== Metabolites detected by GC-MS in whole plants of the greater duckweed Spirodela polyrhiza ==

Whole fronds of the aquatic plant Spirodela polyrhiza were extracted in aqueous methanol and profiled by gas chromatography–mass spectrometry after chemical derivatization. The material came from four genetically distinct strains, each as a natural diploid and as a stable autotetraploid made by colchicine treatment, grown for a week in Hoagland's E-medium under controlled light and temperature. Compounds were identified by matching spectra against a reference library, so the names are tentative.

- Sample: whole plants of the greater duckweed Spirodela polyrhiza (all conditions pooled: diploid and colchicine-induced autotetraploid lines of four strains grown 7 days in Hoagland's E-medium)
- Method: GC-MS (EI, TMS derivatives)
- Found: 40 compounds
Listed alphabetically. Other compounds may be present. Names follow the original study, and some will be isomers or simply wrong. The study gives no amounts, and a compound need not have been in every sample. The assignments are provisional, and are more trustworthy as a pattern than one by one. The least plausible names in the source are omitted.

- 2,3,4-Trihydroxybutanoic acid (tentative)
- 2-Keto-gluconic acid
- Asparagine
- Aspartic acid
- Citramalic acid
- Citric acid
- Erythronolactone
- Fructose
- Fructose (tentative)
- Fumaric acid
- Galactonic acid
- Glutamic acid
- Glutamine
- Glyceric acid
- Glycerol monostearate
- Hexose
- Isoleucine
- Linoleic acid
- Loliolide
- Malic acid
- MG 16:0
- Nonanoic acid
- Oleic acid
- Palmitic acid
- Phosphate
- Protocatechuic acid
- Pyroglutamic acid
- Quinic acid
- Serine
- Shikimic acid
- Sorbitol
- Stearic acid
- Stigmasterol
- Succinic acid
- Sucrose
- Threonine
- Urea
- Valine
- Xylitol
- Xylose

Much of what was detected belongs to central metabolism: citric, succinic, fumaric and malic acids from the citric acid cycle, common amino acids such as glutamate, glutamine, aspartate and asparagine, and sugars including sucrose, fructose and xylose. Shikimic, quinic and protocatechuic acids represent the shikimate route to aromatic compounds, and stigmasterol is a typical plant sterol. Loliolide, a breakdown product of carotenoids, is also present.